# 2-Hydroxyoleic acid

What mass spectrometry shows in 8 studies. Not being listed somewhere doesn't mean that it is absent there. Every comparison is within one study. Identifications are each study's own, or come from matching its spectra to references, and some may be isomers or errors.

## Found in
feces (Homo sapiens)  2 studies
blood serum (Mus musculus)  2 studies
feces (Felis catus)  1 study
cecal contents (Mus musculus)  1 study
brain (Mus musculus)  1 study
feces (Mus musculus)  1 study
supragingival dental plaque (microbial community with Homo sapiens)  1 study

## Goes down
antibiotic treatment vs untreated, in feces of female C57BL/6J mice: 7-fold (n=8)